Title: Stationary-phase versus proliferating axenic Leishmania lainsoni amastigotes: polar metabolites

Axenic amastigotes of an EGFP-tagged L. lainsoni clone were grown in acidic medium at 34 °C. Cells in stationary phase, which are largely quiescent, were compared with cells in exponential growth. Viable cells were enriched on a Percoll gradient and equal cell numbers were extracted for HILIC LC-MS in positive ion mode.

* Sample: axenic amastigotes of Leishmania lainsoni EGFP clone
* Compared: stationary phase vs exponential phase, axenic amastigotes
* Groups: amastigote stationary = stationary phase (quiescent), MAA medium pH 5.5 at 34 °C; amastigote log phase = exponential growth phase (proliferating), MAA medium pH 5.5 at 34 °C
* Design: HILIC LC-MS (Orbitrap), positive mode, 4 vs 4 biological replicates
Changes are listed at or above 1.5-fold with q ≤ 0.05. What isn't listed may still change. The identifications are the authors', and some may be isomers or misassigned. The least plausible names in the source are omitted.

Of 29 compounds compared, 4 were higher and 17 lower in “amastigote stationary” than in “amastigote log phase”.

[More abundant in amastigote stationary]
* Xanthine  6.8×, q=2e-06
* Hypoxanthine  3.9×, q=7e-06
* Guanine  2.9×, q=4e-05
* Guanosine  2.4×, q=0.0005

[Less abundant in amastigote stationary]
* Proline  28×, q=5e-07
* Creatinine  11×, q=1e-06
* Serine  10×, q=1e-06
* Betaine  7×, q=5e-07
* GABA  6.4×, q=9e-07
* Glycine  5.9×, q=7e-07
* Methionine  3.5×, q=1e-05
* Leucine  3×, q=2e-05
* gamma-Glu-Cys  2.9×, q=0.0001
* Inosine  2.8×, q=1e-05
* Valine  2.6×, q=0.0002
* Glutamine  2.5×, q=0.0002
* Carnitine  2.4×, q=0.002
* Glutamic acid  2.2×, q=0.0005
* 5'-Methylthioadenosine  2.2×, q=0.001
* Threonine  2.2×, q=0.002
* Tyrosine  1.7×, q=0.01

The purine bases xanthine, hypoxanthine and guanine, and the nucleoside guanosine, are higher in stationary cells, pointing to purine salvage or degradation. Proline drops about 28-fold, with large falls also in serine, glycine, betaine, GABA and creatinine. Stationary cultures also have depleted medium, so lower amino acid pools may partly reflect nutrient exhaustion.